Seminal plasma metabolites in gonadotropin-treated men with idiopathic hypogonadotropic hypogonadism versus healthy men, negative-mode LC-MS

Idiopathic hypogonadotropic hypogonadism is congenital GnRH deficiency that leaves LH, FSH and testosterone low, so the testes and accessory glands stay immature. Gonadotropin therapy (hCG with FSH) can induce sperm production, although semen quality often remains below normal. Seminal plasma from treated patients and healthy men was compared by untargeted LC-MS in negative ion mode.

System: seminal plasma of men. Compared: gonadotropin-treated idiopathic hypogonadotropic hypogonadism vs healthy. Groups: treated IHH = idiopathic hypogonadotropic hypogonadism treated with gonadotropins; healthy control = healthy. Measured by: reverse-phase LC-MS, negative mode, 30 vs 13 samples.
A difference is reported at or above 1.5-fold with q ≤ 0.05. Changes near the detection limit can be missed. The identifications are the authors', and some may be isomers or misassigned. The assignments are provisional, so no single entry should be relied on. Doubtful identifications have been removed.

Of 109 compounds compared, 15 were higher and 14 lower in “treated IHH” than in “healthy control”.

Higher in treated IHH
molecule	factor	q
gamma-Glu-Leu	4.9x	6e-05
gamma-Glu-Phe	3.8x	6e-05
Tryptophan	3.5x	0.003
Ala-Pro	3.4x	0.007
Gly-Pro	3.2x	0.0007
Pyroglutamic acid	2.6x	0.0003
Aspartic acid	2.5x	0.003
Proline	2.5x	0.0004
Valine	2.2x	0.004
Phenylalanine	2x	0.001
gamma-Glu-Tyr	1.9x	0.003
Asparagine	1.9x	0.004
Glutamine	1.6x	0.003
N6-Acetyllysine	1.6x	0.001
Tyrosine	1.5x	0.03

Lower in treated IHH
molecule	factor	q
PS 38:6	8.2x	2e-07
Guanosine	5.3x	0.002
Arg-Leu	3.9x	0.01
PE P-16:0/22:6	3.1x	1e-09
PS 18:0_20:4	2.9x	3e-06
PI 40:6	2.7x	0.0005
Phenyllactic acid	2.3x	0.05
PI 38:6	2.2x	0.001
PI 34:2	2.1x	0.003
Glycerophosphocholine	1.9x	0.008
LPE 16:0	1.8x	0.04
PI 36:2	1.7x	0.009
PE 16:0_18:2	1.6x	0.0007
PS 18:0_18:1	1.5x	0.02

The decreases fall mostly on glycerophospholipids, notably those with polyunsaturated chains such as PS 38:6, PE P-16:0/22:6 and PI 40:6, along with guanosine and the dipeptide Arg-Leu. The increases are free amino acids, gamma-glutamyl dipeptides and other short peptides such as Ala-Pro and Gly-Pro. Treated men often have fewer sperm, and docosahexaenoate-rich phospholipids are abundant in sperm membranes, so part of the lipid difference may reflect sperm content rather than the fluid alone.